== Telenomus remus pupae after 4 h at 14 °C versus 26 °C: negative-mode metabolites ==

The egg parasitoid Telenomus remus is mass-reared for biological control of Spodoptera frugiperda, and how it copes with cool storage matters for that use. Parasitized host eggs were kept at 14 °C or at the 26 °C control temperature for 4 h. The pupae were then dissected out and their whole-body extracts were profiled by reverse-phase LC-MS in negative ion mode.

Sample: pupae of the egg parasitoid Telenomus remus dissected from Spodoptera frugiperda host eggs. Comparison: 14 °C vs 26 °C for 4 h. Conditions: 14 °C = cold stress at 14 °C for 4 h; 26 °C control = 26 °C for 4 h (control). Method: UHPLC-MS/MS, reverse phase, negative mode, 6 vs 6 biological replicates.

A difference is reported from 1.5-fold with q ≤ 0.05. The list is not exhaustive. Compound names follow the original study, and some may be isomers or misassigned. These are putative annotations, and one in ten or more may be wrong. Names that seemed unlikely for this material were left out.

Of 67 compounds compared, none was higher and 4 lower in “14 °C” than in “26 °C control”.

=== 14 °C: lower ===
  Thymidine — 2.1x, q=1e-09
  Deoxyuridine — 1.9x, q=2e-08
  CMP — 1.8x, q=0.004
  2-Methylbutyrylcarnitine — 1.5x, q=4e-05

All four compounds listed are lower after the mild cold exposure. Three of the four are pyrimidine nucleosides or nucleotides: thymidine, deoxyuridine and CMP. The changes are about twofold or less.